== PE P-16:0_20:5 ==

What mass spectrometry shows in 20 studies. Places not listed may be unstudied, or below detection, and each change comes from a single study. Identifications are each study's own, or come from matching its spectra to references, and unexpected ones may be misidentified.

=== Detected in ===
blood plasma (Homo sapiens): 7 studies
coelomic fluid (Azumapecten farreri): 1 study
lung (Canis lupus familiaris): 1 study
lung (Canis lupus familiaris with Toxocara canis): 1 study
brain (Eleutheronema tetradactylum): 1 study
colorectal tumor (Homo sapiens): 1 study
A549 cells (Homo sapiens): 1 study
blood serum (Homo sapiens): 1 study
NCI-H460 cells (Homo sapiens): 1 study
saliva (Homo sapiens): 1 study
urine (Homo sapiens): 1 study
lung (Homo sapiens): 1 study
SW1990 cells (Homo sapiens): 1 study
breast cancer cell lines (Homo sapiens): 1 study
alveolar macrophages (Mus musculus): 1 study
skeletal muscle satellite cells (Ovis aries): 1 study
intestine (Seriola dumerili): 1 study

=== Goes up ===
cultured skeletal muscle satellite cells isolated from longissimus dorsi of 1-day-old Hu sheep | insulin adipogenic induction vs uninduced | 1.7-fold (n=6)

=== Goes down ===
human blood plasma | rheumatoid arthritis not responding to treatment vs healthy | 2.7-fold (n=10)